Title: Isovitexin

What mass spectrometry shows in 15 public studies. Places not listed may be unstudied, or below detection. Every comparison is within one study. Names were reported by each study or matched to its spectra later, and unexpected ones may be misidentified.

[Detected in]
leaf (Camellia sinensis) [2 studies]
grain (Oryza sativa) [2 studies]
grain (Avena sativa) [1 study]
tea infusion (Camellia sinensis) [1 study]
leaf (Chimonobambusa quadrangularis) [1 study]
pistil (Clematis) [1 study]
developing grain (Oryza sativa) [1 study]
leaf (Oryza sativa) [1 study]
seed (Oryza sativa) [1 study]
leaf sheath (Oryza sativa) [1 study]
leaf (Triticum aestivum) [1 study]
flower (Vitex negundo) [1 study]
stem (Vitex negundo) [1 study]
leaf (Vitex negundo) [1 study]
pasture forage (microbial community) [1 study]

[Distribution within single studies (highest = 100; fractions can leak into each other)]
Vitex negundo: leaf 100, flower 40, stem 14

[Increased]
dehulled developing grains from inferior spikelets of field-grown rice | elevated temperature vs ambient, inferior spikelets at 15 days after flowering | 3.2x (n=6)
mature unmilled grains of Asian rice (Oryza sativa) varieties | red rice varieties vs brown rice varieties | 3.6x (n=4)
leaves of Ficus deltoidea plants | var. angustifolia vs var. deltoidea, both from Kuala Terengganu | 4.5x (n=4)
leaves of Ficus deltoidea plants | var. bilobata vs var. deltoidea, both from Kuala Terengganu | 2.9x (n=6)
developing grains of Oryza sativa japonica cv. Nipponbare vs developing grains of Oryza sativa indica cv. 9311 | japonica cv. Nipponbare vs indica cv. 9311, both at 14 days after flowering | 7.9x (n=4)

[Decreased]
groats of field-grown oat (Avena sativa) cultivars Balado, Gerald, Mascani and Tardis | 280 vs 0 kg N/ha applied nitrogen, ADAS Rosemaund 2015 | 2x (n=11)
leaves of Ficus deltoidea plants | divergent bilobata accession vs typical var. bilobata, both from Kuala Terengganu | 7.1x (n=6)
developing grains of Oryza sativa indica cv. 9311 | 14 vs 7 days after flowering, cv. 9311 | 2.6x (n=4)
developing grains of Oryza sativa japonica cv. Nongken 58 | 14 vs 7 days after flowering, cv. Nongken 58 | 1.6x (n=4)

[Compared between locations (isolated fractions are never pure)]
Oryza sativa developing grain | superior vs inferior spikelet grains, ambient, 15 days after flowering | 1.8x higher (n=6)
Vitex negundo | flower vs stem | 2.8x higher (n=3)
Vitex negundo | flower vs leaf | 1.8x lower (n=3)
Vitex negundo | stem vs leaf | 6.6x lower (n=3)